Small molecules in tears of healthy adults, HILIC negative-ion mode

Tear fluid was collected on Schirmer strips during routine tear-production testing in healthy adults without diabetes or dry eye. Metabolites were extracted from the wetted part of each strip and measured by untargeted hydrophilic-interaction LC-MS in negative ion mode. These people served as the control group in a study of dry eye in type 2 diabetes.

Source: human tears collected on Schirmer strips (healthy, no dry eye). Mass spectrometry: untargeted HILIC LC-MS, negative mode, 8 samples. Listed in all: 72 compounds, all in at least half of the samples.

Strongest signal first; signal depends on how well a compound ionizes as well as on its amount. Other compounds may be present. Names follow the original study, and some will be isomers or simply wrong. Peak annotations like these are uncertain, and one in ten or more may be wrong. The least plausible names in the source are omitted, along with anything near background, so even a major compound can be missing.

Cholesterol sulfate
Oleic acid
Stearic acid
Palmitic acid
Arachidonic acid
Myristic acid
EPA
Taurine
FA 22:6
Palmitoleic acid
Lactic acid
Heptadecanoic acid
Hypoxanthine
Pyruvic acid
Pentadecanoic acid
Pyroglutamic acid
Lauric acid
Phenol sulfate
Allantoin
Caprylic acid
FA 20:1
p-Cresol sulfate
2-Hydroxybutyric acid
Arachidic acid
Xanthine
Phosphate
Ketoleucine
PE P-16:0_20:4
alpha-Linolenic acid
Malic acid
Alanine
Capric acid
2-Oxobutanoic acid
Threonic acid
PE P-18:0_20:4
Uracil
Indoxyl sulfate
Valine
Uric acid
Glycine
3-Hydroxybutyric acid
Dehydroepiandrosterone sulfate
Glyceric acid
PE P-16:0/22:6
Dimethylglycine
2-Aminoadipic acid
PE 18:0_18:1
Isocitric acid
Hippuric acid
2-Hydroxyglutaric acid
PE P-18:0/22:6
Glycerol 3-phosphate
PS 18:0_18:1
cis-Aconitic acid
PE 16:0_18:2
Glycerophosphoethanolamine
PS 18:0_18:2
CMP
Pseudouridine
N-Acetylalanine
Tyrosine
2-Aminobutyric acid
N-Acetylneuraminic acid
Acetylglycine
Fumaric acid
Glutathione disulfide
Glycerol
2-Oxoglutaric acid
2-Hydroxy-3-methylbutyric acid
Cytidine
PE 18:0_20:4
Pantothenic acid

Cholesterol sulfate heads the list, followed by long-chain free fatty acids such as oleic, stearic, palmitic and arachidonic acids, which fits the lipid-rich tear film. Sulfated solutes also known from plasma, including phenol sulfate, p-cresol sulfate and indoxyl sulfate, are detected. Palmitic and stearic acids are also common background signals from filter paper and labware, so their rank should be read with care.